## CL 74:7

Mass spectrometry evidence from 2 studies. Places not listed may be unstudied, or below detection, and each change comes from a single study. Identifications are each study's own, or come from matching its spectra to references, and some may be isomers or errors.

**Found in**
* skin fibroblasts (Homo sapiens)	1 study
* heart (Mus musculus)	1 study
* RAW264.7 cells (Mus musculus)	1 study

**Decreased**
* heart of mice; Taz knockout vs wild type, both on control chow: 5.7-fold (n=6)